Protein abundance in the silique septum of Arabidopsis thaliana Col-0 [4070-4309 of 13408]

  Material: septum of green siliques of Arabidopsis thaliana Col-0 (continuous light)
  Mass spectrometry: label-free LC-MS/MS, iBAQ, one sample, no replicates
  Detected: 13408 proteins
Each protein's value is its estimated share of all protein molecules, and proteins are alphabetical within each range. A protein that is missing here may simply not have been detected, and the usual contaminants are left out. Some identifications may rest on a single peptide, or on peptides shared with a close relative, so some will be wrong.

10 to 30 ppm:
  2ODDC23.1 – Homoarginine-6-hydroxylase 2-ODD-C23.1
  5FCL – 5-formyltetrahydrofolate cyclo-ligase, mitochondrial
  AAP1 – Amino acid permease 1
  AAP19-1 – AP-1 complex subunit sigma-1
  ABC1 – Protein ABC transporter 1, mitochondrial
  ACA2 – Calcium-transporting ATPase 2, plasma membrane-type
  ACS12 – Probable aminotransferase ACS12
  AIG2A – Protein AIG2 A
  AIR9 – 187-kDa microtubule-associated protein AIR9
  AL1 – PHD finger protein ALFIN-LIKE 1
  AL6 – PHD finger protein ALFIN-LIKE 6
  ALD1 – Aminotransferase ALD1, chloroplastic
  APC1 – Calcium-dependent mitochondrial ATP-magnesium/phosphate carrier protein 1
  APL2 – Glucose-1-phosphate adenylyltransferase large subunit 2, chloroplastic
  APY2 – Apyrase 2
  ASA1 – Anthranilate synthase alpha subunit 1, chloroplastic
  At1g05320 – Uncharacterized protein At1g05320
  At1g07700 – Thioredoxin-like 4, chloroplastic
  At1g08940 – Phosphoglycerate mutase-like protein AT74H
  At1g09794 – Cx9C motif-containing protein 4
  At1g12200 – Flavin-containing monooxygenase FMO GS-OX-like 2
  At1g14060 – (thale cress) hypothetical protein
  At1g20970 – Calponin-like domain protein
  At1g22800 – Putative methyltransferase At1g22800, mitochondrial
  At1g26450 – Carbohydrate-binding X8 domain-containing protein
  At1g28350 – Tyrosine--tRNA ligase 2, cytoplasmic
  At1g33040 – Nascent polypeptide-associated complex subunit alpha-like protein 5
  At1g33680 – KH domain-containing protein
  AT1G34220
  At1g35190 – Fe2OG dioxygenase domain-containing protein
  At1g36280 – Adenylosuccinate lyase
  At1g47820 – (thale cress) hypothetical protein
  At1g51410 – NAD-dependent epimerase/dehydratase domain-containing protein
  At1g60730 – Probable aldo-keto reductase 5
  AT1G65540
  At1g68680 – At1g68680
  At1g72480 – Uncharacterized protein At1g72480
  At1g72880 – AT1G72880 protein
  At1g72960 – Protein ROOT HAIR DEFECTIVE 3 homolog 1
  At1g73750 – Alpha/beta hydrolase family protein
  At1g75210 – Cytosolic IMP-GMP specific 5-nucleotidase, putative
  At1g77540 – Acetyltransferase At1g77540
  AT1G78880
  At2g01410 – NHL domain-containing protein
  At2g03200 – Putative chloroplast nucleoid DNA binding protein
  At2g04410 – RPM1-interacting protein 4 (RIN4) family protein
  At2g04900 – Transmembrane protein 256 homolog
  At2g14378 – Prolamin-like domain-containing protein
  At2g14835 – Expressed protein
  At2g20050/At2g20040 – Protein phosphatase 2C and cyclic nucleotide-binding/kinase domain-containing protein
  At2g20330 – At2g20330/F11A3.12
  At2g20550 – AT2G20550 protein
  At2g21260 – NAD(P)-linked oxidoreductase superfamily protein
  At2g23120 – Expressed protein
  At2g23390 – Uncharacterized protein
  At2g25910 – 3'-5' exonuclease domain-containing protein / K homology domain-containing protein / KH domain-containing protein
  At2g30880 – Uncharacterized protein At2g30880
  At2g32450 – Uncharacterized TPR repeat-containing protein At2g32450
  At2g32580 – Transmembrane protein, putative (DUF1068)
  At2g34970 – Translation initiation factor eIF2B subunit epsilon
  At2g36360 – AT2G36360 protein
  At2g38000 – Chaperone protein dnaJ-like protein
  At2g39270 – Probable adenylate kinase 6, chloroplastic
  At2g39805 – Protein YIP
  At2g44760 – Dihydroorotate dehydrogenase (DUF3598)
  At2g46140 – Desiccation-related protein At2g46140
  At3g03330 – AT3g03330/T21P5_25
  At3g03920 – Putative H/ACA ribonucleoprotein complex subunit 1-like protein 1
  At3g04930 – Probable transcription factor At3g04930
  At3g07568 – (thale cress) hypothetical protein
  At3g08840 – D-alanine-D-alanine ligase family
  At3g12010 – C18orf8
  At3g15810 – Protein LURP-one-related 12
  At3g17155 – Defensin-like protein 46
  At3g17930 – DAC
  At3g19310 – MAP3K protein kinase-like protein
  At3g21600 – Senescence/dehydration-associated protein-like protein
  At3g23325 – Uncharacterized protein At3g23325
  At3g25150 – AT3g25150/MJL12_9
  At3g25680 – SLH domain protein
  At3g48410 – Alpha/beta-Hydrolases superfamily protein
  At3g48460 – GDSL esterase/lipase At3g48460
  At3g51130 – PHAF1 protein At3g51130
  At3g62920 – (thale cress) hypothetical protein
  At4g02860 – Uncharacterized protein At4g02860
  At4g04320 – Malonyl-CoA decarboxylase family protein
  At4g09520 – Uncharacterized protein AT4g09520
  At4g12070 – Uncharacterized protein At4g12070/F16J13_140
  At4g13600 – Carbohydrate-binding X8 domain superfamily protein
  At4g20330 – Transcription initiation factor IIE subunit beta
  At4g31810 – Small ribosomal subunit protein mS47
  At4g33760 – Aspartate--tRNA ligase, chloroplastic/mitochondrial
  At4g35905 – Protein preY, mitochondrial
  At4g37560 – Acetamidase/Formamidase family protein
  At4g39820 – Uncharacterized protein At4g39820
  AT5G06260
  At5g10780 – ER membrane protein complex subunit 4
  At5g13560 – At5g13560
  At5g15870 – glucan endo-1,3-beta-D-glucosidase
  AT5G17440
  At5g17510 – Glutamine-rich protein
  AT5G35430
  At5g38520 – AB hydrolase-1 domain-containing protein
  At5g39080 – Uncharacterized protein
  At5g39490 – Probable F-box protein At5g39490
  At5g41050 – (thale cress) hypothetical protein
  At5g41770 – Crooked neck protein, putative / cell cycle protein
  At5g48220 – indole-3-glycerol-phosphate synthase
  At5g49980 – Transport inhibitor response 1-like protein
  At5g53620 – DUF7725 domain-containing protein
  At5g64270 – Nuclear protein-like
  At5g64790 – glucan endo-1,3-beta-D-glucosidase
  AT5G64910
  ATARLB1
  ATO – Splicing factor SF3a60 homolog
  AXS1 – UDP-D-apiose/UDP-D-xylose synthase 1
  BAG1 – BAG family molecular chaperone regulator 8, chloroplastic
  BCHC2 – BEACH domain-containing protein C2
  BETAC-AD – Beta-adaptin-like protein C
  BOLA2 – Protein BOLA2
  BON2 – Protein BONZAI 2
  BSK8 – Serine/threonine-protein kinase BSK8
  CALS10 – Callose synthase 10
  CAMTA3 – Calmodulin-binding transcription activator 3
  CASP – Protein CASP
  CBP60C – Calmodulin-binding protein 60 C
  CCB3 – Protein COFACTOR ASSEMBLY OF COMPLEX C SUBUNIT B CCB3, chloroplastic
  CDC25 – Dual specificity phosphatase Cdc25
  CDKA-1 – Cyclin-dependent kinase A-1
  CER26 – Protein ECERIFERUM 26
  CKB1 – Casein kinase II subunit beta-1
  COR15B – Protein COLD-REGULATED 15B, chloroplastic
  CPK11 – Calcium-dependent protein kinase 11
  CPSF160 – Cleavage and polyadenylation specificity factor subunit 1
  CRD1 – Magnesium-protoporphyrin IX monomethyl ester [oxidative] cyclase, chloroplastic
  CSN8 – COP9 signalosome complex subunit 8
  CSY1 – Citrate synthase 1, peroxisomal
  CWINV2 – Beta-fructofuranosidase, insoluble isoenzyme CWINV2
  CYP71 – Peptidyl-prolyl cis-trans isomerase CYP71
  CYP94D2
  CYP97C1 – Carotene epsilon-monooxygenase, chloroplastic
  DDL – FHA domain-containing protein DDL
  DIT2-2 – Dicarboxylate transporter 2.2, chloroplastic
  DJA6 – Chaperone protein dnaJ A6, chloroplastic
  DTX40 – Protein DETOXIFICATION 40
  ECA4 – Calcium-transporting ATPase 4, endoplasmic reticulum-type
  EFM – Myb family transcription factor EFM
  EFTS – Elongation factor Ts, mitochondrial
  EXPA13 – Expansin-A13
  FACE1 – CAAX prenyl protease 1 homolog
  FAO4B – Long-chain-alcohol oxidase FAO4B
  FIM1 – Fimbrin-1
  FKBP16-1 – Peptidyl-prolyl cis-trans isomerase FKBP16-1, chloroplastic
  FLA10 – Fasciclin-like arabinogalactan protein 10
  FLAP1 – FLUCTUATING-LIGHT-ACCLIMATION protein 1, chloroplastic
  FTSZ2-1 – Cell division protein FtsZ homolog 2-1, chloroplastic
  GB1 – Guanine nucleotide-binding protein subunit beta
  GGPPS1 – Heterodimeric geranylgeranyl pyrophosphate synthase large subunit 1, chloroplastic
  HISN1A – ATP phosphoribosyltransferase 1, chloroplastic
  HMA1 – Probable cadmium/zinc-transporting ATPase HMA1, chloroplastic
  HOL3 – Probable thiol methyltransferase 2
  HTH – Protein HOTHEAD
  IPP2 – Isopentenyl-diphosphate Delta-isomerase II, chloroplastic
  IPUT1 – Inositol phosphorylceramide glucuronosyltransferase 1
  ISA1 – Isoamylase 1, chloroplastic
  KEA1 – K(+) efflux antiporter 1, chloroplastic
  KIN10 – SNF1-related protein kinase catalytic subunit alpha KIN10
  LAC10 – Laccase-10
  LESV – Protein LIKE EARLY STARVATION, chloroplastic
  LPR1 – Multicopper oxidase LPR1
  LSM8 – Sm-like protein LSM8
  LTPG7 – Non-specific lipid transfer protein GPI-anchored 7
  MGD1 – Monogalactosyldiacylglycerol synthase 1, chloroplastic
  MSI2 – WD-40 repeat-containing protein MSI2
  MSL10 – Mechanosensitive ion channel protein 10
  MSR2 – Protein MANNAN SYNTHESIS-RELATED 2
  NAT5 – Nucleobase-ascorbate transporter 5
  NBR1 – Protein NBR1 homolog
  ndhF – NAD(P)H-quinone oxidoreductase subunit 5, chloroplastic
  NIP5-1 – Probable aquaporin NIP5-1
  NMT3 – Phosphoethanolamine N-methyltransferase 3
  NUCL1 – Nucleolin 1
  OVA2 – Isoleucine--tRNA ligase, chloroplastic/mitochondrial
  P4H3 – Probable prolyl 4-hydroxylase 3
  PAT13 – Probable protein S-acyltransferase 13
  PBE2 – Proteasome subunit beta type-5-B
  PCO3 – Plant cysteine oxidase 3
  PDLP1 – Plasmodesmata-located protein 1
  PER22 – Peroxidase 22
  PER58 – Peroxidase 58
  PES2 – Phytyl ester synthase 2, chloroplastic
  PFD3 – Prefoldin subunit 3
  PFD4 – Prefoldin subunit 4
  PFP-BETA2 – Pyrophosphate--fructose 6-phosphate 1-phosphotransferase subunit beta 2
  PHOX4 – Protein PHOX4
  PLR1 – Pyridoxal reductase, chloroplastic
  PLSP1 – Chloroplast processing peptidase
  PME28 – Putative pectinesterase/pectinesterase inhibitor 28
  PRMT14 – Probable histone-arginine methyltransferase 1.4
  PUB4 – U-box domain-containing protein 4
  PUX1 – Plant UBX domain-containing protein 1
  PXG7 – Probable peroxygenase 7
  QCT – Glutaminyl-peptide cyclotransferase
  RABA2A – Ras-related protein RABA2a
  RABC2A – Ras-related protein RABC2a
  RABD2A – Ras-related protein RABD2a
  RALFL22 – Protein RALF-like 22
  RBL15 – Rhomboid-like protein 15
  RECA – DNA repair protein recA homolog 1, chloroplastic
  RFS5 – Probable galactinol--sucrose galactosyltransferase 5
  RGTA1 – Geranylgeranyl transferase type-2 subunit alpha 1
  RHON1 – Rho-N domain-containing protein 1, chloroplastic
  RPL10A – Large ribosomal subunit protein uL16z
  RPP8 – Disease resistance protein RPP8
  RPS19 – Small ribosomal subunit protein uS19m
  RS2Z33 – Serine/arginine-rich splicing factor RS2Z33
  RTNLB14 – Reticulon-like protein B14
  RTNLB8 – Reticulon-like protein B8
  SBE2.1 – 1,4-alpha-glucan-branching enzyme 2-1, chloroplastic/amyloplastic
  SBT1.2 – Subtilisin-like protease SBT1.2
  SCAMP4 – Secretory carrier-associated membrane protein 4
  SCL33 – Serine/arginine-rich SC35-like splicing factor SCL33
  STA1 – Protein STABILIZED1
  SYP51 – Syntaxin-51
  SYP52 – Syntaxin-52
  TDT – Tonoplast dicarboxylate transporter
  TFIIB1 – Transcription initiation factor IIB-1
  TIM22-3 – Mitochondrial import inner membrane translocase subunit TIM22-3
  TIP2-2 – Probable aquaporin TIP2-2
  TOM20-3 – Mitochondrial import receptor subunit TOM20-3
  TTM3 – Triphosphate tunnel metalloenzyme 3
  TUBB1 – Tubulin beta-1 chain
  U2AF35B – Splicing factor U2af small subunit B
  UBP1A – Oligouridylate-binding protein 1A
  URE – Urease
  VHA-E3 – V-type proton ATPase subunit E3
  VPS24-1 – Vacuolar protein sorting-associated protein 24 homolog 1
  VPS35B – Vacuolar protein sorting-associated protein 35B
  VPS45 – Vacuolar protein sorting-associated protein 45 homolog
  WRKY4 – Probable WRKY transcription factor 4